Polar metabolites in fasting human plasma of overweight women with prediabetes (HILIC LC-MS, negative mode)

Venous blood plasma was taken after an overnight fast from overweight women with prediabetes, defined by raised fasting glucose. This was the baseline sample on the visit when they went on to drink plain water as a control. Polar metabolites were extracted and separated by hydrophilic interaction chromatography, then detected by high-resolution mass spectrometry in negative ion mode.

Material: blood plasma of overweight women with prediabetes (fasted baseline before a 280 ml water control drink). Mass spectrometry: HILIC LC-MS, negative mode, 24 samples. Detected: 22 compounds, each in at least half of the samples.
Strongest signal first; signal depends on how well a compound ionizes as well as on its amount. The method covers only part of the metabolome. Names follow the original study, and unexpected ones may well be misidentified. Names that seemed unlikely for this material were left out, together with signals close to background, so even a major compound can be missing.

Uric acid; Glutamine; Threonine; Citric acid; Sulfate; Glutamic acid; Serine; Tryptophan; Phenylalanine; Asparagine; Citrulline; Arginine; Tyrosine; Histidine; Uridine; Glyceric acid; Methionine sulfoxide; Methionine; Lysine; Leucine; gamma-Glu-Gln; Cystine.

Uric acid, glutamine, threonine and citric acid give the strongest signals. Most of the other named compounds are free amino acids, alongside sulfate, uridine and glyceric acid. Signal strength in electrospray depends on how well each compound ionizes, so the order shows detectability as well as abundance.